Title: Pentadecanoic acid

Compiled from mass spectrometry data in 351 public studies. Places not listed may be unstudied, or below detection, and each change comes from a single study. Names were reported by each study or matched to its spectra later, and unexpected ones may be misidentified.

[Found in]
blood plasma (Homo sapiens)	32 studies
feces (Mus musculus)	31 studies
blood serum (Homo sapiens)	23 studies
feces (Homo sapiens)	22 studies
blood serum (Mus musculus)	20 studies
liver (Mus musculus)	19 studies
heart (Mus musculus)	9 studies
colon contents (Mus musculus)	8 studies
cecal contents (Mus musculus)	6 studies
blood serum (Rattus norvegicus)	6 studies
cecal contents (Gallus gallus)	5 studies
blood plasma (Mus musculus)	4 studies
brain (Mus musculus)	4 studies
blood serum (Bos taurus)	3 studies
intestinal contents (Mus musculus)	3 studies
liver (Rattus norvegicus)	3 studies
blood plasma (Rattus norvegicus)	3 studies
blood serum (Sus scrofa)	3 studies
feces (Sus scrofa)	3 studies
feces (Bos taurus)	2 studies
blood plasma (Bos taurus)	2 studies
rumen fluid (Bos taurus)	2 studies
head (Drosophila melanogaster)	2 studies
liver (Eleutheronema tetradactylum)	2 studies
HCT116 cells (Homo sapiens)	2 studies
breast milk (Homo sapiens)	2 studies
intestinal contents (Larimichthys crocea)	2 studies
tumor-associated macrophages (Mus musculus)	2 studies
hepatocellular carcinoma (Mus musculus)	2 studies
gastrocnemius muscle (Mus musculus)	2 studies
cerebral cortex (Mus musculus)	2 studies
longissimus dorsi muscle (Ovis aries)	2 studies
cecal content (Rattus norvegicus)	2 studies
cultured cells (Staphylococcus aureus)	2 studies
blood plasma (Sus scrofa)	2 studies
milk (Sus scrofa)	2 studies
rhizosphere soil (microbial community)	2 studies
feces (Ailuropoda melanoleuca)	1 study
cultured cells (Alexandrium sp.)	1 study
leaf (Amaranthus caudatus)	1 study
leaf (Amaranthus cruentus)	1 study
leaf (Amaranthus hypochondriacus)	1 study
cultured cells (Amphidinium sp.)	1 study
larva (Anisakis simplex)	1 study
coelomic fluid (Azumapecten farreri)	1 study
cultured cells (Bacillus siamensis)	1 study
brain (Bombus terrestris)	1 study
liver (Bos grunniens)	1 study
milk (Bos grunniens)	1 study
jejunal contents (Bos taurus)	1 study
colostrum (Bos taurus)	1 study
milk (Bos taurus)	1 study
mammary epithelial cells (Bos taurus)	1 study
root (Brassica rapa)	1 study
milk (Bubalus bubalis)	1 study
milk (Camelus bactrianus)	1 study
ovary (Canis lupus familiaris)	1 study
blood serum (Canis lupus familiaris)	1 study
blood plasma (Canis lupus familiaris)	1 study
semen (Capra hircus)	1 study
skin (Capra hircus)	1 study
rumen fluid (Capra hircus)	1 study
rectal contents (Capra hircus)	1 study
milk (Capra hircus)	1 study
blood serum (Capra hircus)	1 study
ovary (Capra hircus)	1 study
feces (Cervus elaphus)	1 study
cultured cells (Chaetoceros sp.)	1 study
cultured cells (Chlamydomonas reinhardtii)	1 study
sperm (Crassostrea gigas)	1 study
oocytes (Crassostrea gigas)	1 study
intestinal contents (Cyprinus carpio)	1 study
larva (Danio rerio)	1 study
cultured cells (Ditylum sp.)	1 study
whole body (Drosophila melanogaster)	1 study
cultured cells (Dunaliella sp.)	1 study
brain (Eleutheronema tetradactylum)	1 study
intestine (Eleutheronema tetradactylum)	1 study
cultured cells (Emiliania huxleyi)	1 study
milk (Equus asinus)	1 study
milk (Equus caballus)	1 study
feces (Felis catus)	1 study
seminal plasma (Gallus gallus)	1 study
HEK293 cells (Homo sapiens)	1 study
nasal cavity (Homo sapiens)	1 study
saliva (Homo sapiens)	1 study
HCCLM3 cells (Homo sapiens)	1 study
bronchoalveolar lavage fluid (Homo sapiens with Mycoplasma pneumoniae)	1 study
seminal plasma (Homo sapiens)	1 study
Huh7 cells (Homo sapiens)	1 study
skeletal muscle (Homo sapiens)	1 study
heart left ventricle (Homo sapiens)	1 study
colostrum (Homo sapiens)	1 study
diabetic foot ulcer (Homo sapiens with Staphylococcus aureus)	1 study
colon (Homo sapiens)	1 study
NCI-H460 cells (Homo sapiens)	1 study
HEC-1-B cells (Homo sapiens)	1 study
left atrial appendage (Homo sapiens)	1 study
tear fluid (Homo sapiens)	1 study
N/TERT-1 cells (Homo sapiens)	1 study
786-O xenograft tumor (Homo sapiens with Mus musculus)	1 study
kidney (Homo sapiens)	1 study
AGS cells (Homo sapiens with Helicobacter pylori)	1 study
AGS cells (Homo sapiens with Helicobacter pylori with Latilactobacillus sakei)	1 study
AGS cells (Homo sapiens)	1 study
PC-3M cells (Homo sapiens)	1 study
patient-derived xenograft tumor (Homo sapiens with Mus musculus)	1 study
breast tumor (Homo sapiens)	1 study
meconium (Homo sapiens)	1 study
oropharynx (Homo sapiens)	1 study
semen (Homo sapiens)	1 study
MCF-7 cells (Homo sapiens)	1 study
MDA-MB-231 cells (Homo sapiens)	1 study
milk (Homo sapiens)	1 study
esophageal squamous cell carcinoma cells (Homo sapiens)	1 study
glioblastoma xenograft (Homo sapiens with Mus musculus)	1 study
PANC-1 cells (Homo sapiens)	1 study
SW1990 cells (Homo sapiens)	1 study
pancreas (Homo sapiens)	1 study
synovial fluid (Homo sapiens)	1 study
ISE6 cells (Ixodes scapularis)	1 study
ISE6 cells (Ixodes scapularis with Anaplasma phagocytophilum)	1 study
ISE6 cells (Ixodes scapularis with Borrelia burgdorferi)	1 study
ISE6 cells (Ixodes scapularis with Rickettsia buchneri)	1 study
colon (Macaca fascicularis)	1 study
feces (Manis javanica with Manis pentadactyla)	1 study
epidermis (Mus musculus)	1 study
duodenal contents (Mus musculus)	1 study
jejunal contents (Mus musculus)	1 study
ileal contents (Mus musculus)	1 study
enthesis interstitial fluid (Mus musculus)	1 study
sperm (Mus musculus)	1 study
feces (Mus musculus with Chlamydia muridarum)	1 study
oral squamous cell carcinoma (Mus musculus)	1 study
heart left ventricle (Mus musculus)	1 study
feces (Mus musculus with Rhizopus microsporus)	1 study
bone marrow-derived osteoclasts (Mus musculus)	1 study
Kupffer cells (Mus musculus)	1 study
jejunum (Mus musculus)	1 study
skin (Mus musculus)	1 study
tear fluid (Mus musculus)	1 study
MSIE cells (Mus musculus)	1 study
MC3T3-E1 cells (Mus musculus)	1 study
colon (Mus musculus)	1 study
intestinal contents (Mus musculus with Escherichia coli)	1 study
stomach (Mus musculus)	1 study
epididymal white adipose tissue (Mus musculus)	1 study
skeletal muscle (Mus musculus)	1 study
visceral white adipose tissue (Mus musculus)	1 study
embryonic stem cells (Mus musculus)	1 study
prostate (Mus musculus)	1 study
placenta (Mus musculus)	1 study
fetal serum (Mus musculus)	1 study
brown adipose tissue (Mus musculus)	1 study
kidney (Mus musculus)	1 study
embryonic fibroblasts (Mus musculus)	1 study
uterus (Mus musculus)	1 study
striatum (Mus musculus)	1 study
quadriceps muscle (Mus musculus)	1 study
bone marrow monocytes (Mus musculus)	1 study
leaf (Nicotiana tabacum)	1 study
abdominal aorta (Oryctolagus cuniculus)	1 study
blood plasma (Ovis aries)	1 study
colonic contents (Ovis aries)	1 study
rumen contents (Ovis aries)	1 study
milk (Ovis aries)	1 study
feces (Panthera tigris altaica)	1 study
gill (Penaeus vannamei)	1 study
hepatopancreas (Penaeus vannamei)	1 study
cultured cells (Phaeodactylum tricornutum)	1 study
cultured cells (Prymnesium sp.)	1 study
colon (Rattus norvegicus)	1 study
esophagus (Rattus norvegicus)	1 study
kidney (Rattus norvegicus)	1 study
intestinal contents (Rattus norvegicus)	1 study
cultured cells (Saccharomyces cerevisiae)	1 study
intestine (Seriola dumerili)	1 study
tuber (Solanum tuberosum)	1 study
cultured cells (Streptomyces clavuligerus)	1 study
oocytes (Sus scrofa)	1 study
backfat (Sus scrofa)	1 study
placenta (Sus scrofa)	1 study
sausage (Sus scrofa)	1 study
heart (Sus scrofa)	1 study
liver (Sus scrofa)	1 study
cultured cells (Synechococcus sp.)	1 study
larva (Tenebrio molitor)	1 study
cultured cells (Thalassiosira sp.)	1 study
rhizosphere soil (microbial community with Toona sinensis)	1 study
rhizosphere soil (microbial community with Vernicia fordii)	1 study
rhizosphere soil (microbial community with Cornus wilsoniana)	1 study
agricultural soil (microbial community)	1 study
grassland soil (microbial community)	1 study
compost (microbial community)	1 study
forest soil (microbial community)	1 study
rhizosphere soil (microbial community with Saposhnikovia divaricata)	1 study
rhizosphere (microbial community)	1 study
compost (microbial community with Agaricus bisporus)	1 study
supragingival dental plaque (microbial community with Homo sapiens)	1 study
rhizosphere soil (microbial community with Glycine max)	1 study
sediment porewater (microbial community)	1 study

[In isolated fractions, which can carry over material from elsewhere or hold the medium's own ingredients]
cultured cells, membranes (Akkermansia muciniphila)	1 study
cultured cells, extracellular vesicles (Alicyclobacillus acidoterrestris)	1 study
duodenum, mucus (Camelus bactrianus)	1 study
jejunum, mucus (Camelus bactrianus)	1 study
ileum, mucus (Camelus bactrianus)	1 study
leaf, nanovesicles (Eruca vesicaria subsp. sativa)	1 study
cultured cells, membranes (Escherichia coli)	1 study
blastocyst, culture medium (Homo sapiens)	1 study
gastric cancer organoids, culture medium (Homo sapiens)	1 study
proximal colon, mucus (Mus musculus)	1 study
root, root exudates (Musa acuminata)	1 study

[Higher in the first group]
culture medium conditioned by mouse 3T3-derived cancer-associated adipocytes after co-culture with EO771 breast cancer cells | Zeb1 off vs Zeb1 on | 1.5-fold (n=3)
blood serum of 87-week-old female C57BL/6J mice | calorie restriction (fasted overnight) vs ad libitum feeding (not fasted) | 1.6-fold (n=8)
cell-wall deficient Chlamydomonas reinhardtii CC-400 cw15 cells grown in light in TAP medium | nitrogen deprivation 24 h vs 0 h | 2.1-fold (n=3)
feces of mice | control purified diet vs chow | 2.8-fold (n=5)
feces of female C57BL/6J mice | live vs heat-inactivated oral C. muridarum, day 7 | 1.9-fold (n=6)
feces of male C57BL/6 mice | doxorubicin (5 mg/kg weekly, 5 weeks) vs saline | 1.9-fold (n=8)
feces of mice | fecal microbiota transplantation vs none after antibiotics, both PRV-infected (2 dpi) | 3.8-fold (n=4)
human feces | rheumatoid arthritis vs healthy controls | 1.8-fold (n=29)
surgically resected human kidney tissue from clear cell renal cell carcinoma patients | ccRCC tumour vs adjacent normal kidney | 1.7-fold (n=11)
whole larvae of the parasitic nematode Anisakis simplex | L4 larvae (from dolphin) vs L3 larvae (from hake) | 2.3-fold (n=4)
human PC-3M prostate cancer cells | KMT9α siRNA knockdown vs control siRNA (72 h) | 2.2-fold (n=6)
dorsolateral prostate lobes of 24-week-old FVB mice | Hi-MYC vs wild type, both on control diet | 2.5-fold (n=6)
dorsolateral prostate lobes of 24-week-old FVB mice | Hi-MYC vs wild type, both on high-fat diet | 3.3-fold (n=6)
preservative-free low-temperature pork sausage in natural porcine casing | storage at 20 °C for 6 days vs day 0 | 1.9-fold (n=6)
preservative-free low-temperature pork sausage in natural porcine casing | storage at 20 °C for 8 days vs day 0 | 2.8-fold (n=6)
preservative-free low-temperature pork sausage in natural porcine casing | storage at 20 °C for 10 days vs day 0 | 2-fold (n=6)
preservative-free low-temperature pork sausage in natural porcine casing | storage at 20 °C for 12 days vs day 0 | 1.8-fold (n=6)

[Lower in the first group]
culture medium conditioned by mouse 3T3-derived cancer-associated adipocytes after co-culture with EO771 breast cancer cells | FATP1 inhibitor vs no inhibitor, both with Zeb1 off | 1.6-fold (n=3)
blood serum of male mice on a 60% high-fat diet | ApcMin/+ vs wild type, both on a high-fat diet | 2.2-fold (n=6)
blood serum of male C57BL/6 mice | high-fat diet (NAFLD) vs standard chow, 12 weeks | 1.8-fold (n=9)
serum of Sprague-Dawley rats | podophyllotoxin (20 mg/kg/day) vs control | 1.8-fold (n=7)
serum of male Wistar rats | Xuanbai Chengqi Decoction vs no treatment, both after intratracheal LPS | 1.6-fold (n=6)
serum of Sprague-Dawley rats | high-fat diet vs normal chow diet | 2-fold (n=6)
colonies of Bacillus siamensis BT-9-1 grown on YM agar | saline-alkali stress (pH 8.5, 0.5% NaCl) vs normal medium | 3.4-fold (n=3)
fatty acid fraction of free lipids from epidermis of newborn mice | Fatp4 knockout vs heterozygous control | 2.9-fold (n=4)
feces of mice | ketogenic diet vs control purified diet | 2.2-fold (n=5)
feces of mice | antibiotic treatment vs none, both PRV-infected (2 dpi) | 13-fold (n=4)
human feces | infants vs their mothers | 2.4-fold (n=65)
feces of female C57BL/6J mice | antibiotic treatment vs untreated | 360-fold (n=8)
hepatopancreas of Pacific white shrimp (Penaeus vannamei) | hemocyanin RNAi knockdown vs EGFP dsRNA control | 2.2-fold (n=10)
kidney of Sprague-Dawley rats | podophyllotoxin (20 mg/kg/day) vs control | 2.4-fold (n=7)
pancreatic tissue from patients with pancreatic ductal adenocarcinoma | PDAC tumor vs non-tumor pancreatic tissue | 1.7-fold (n=33)
mucus layer scraped from the proximal colon of mice | 4-day antibiotics vs untreated, proximal colon | 2.5-fold (n=8)
sinking particles (marine snow) collected by net trap in the North Pacific Subtropical Gyre | 300 m vs 150 m depth | 1.9-fold (n=13)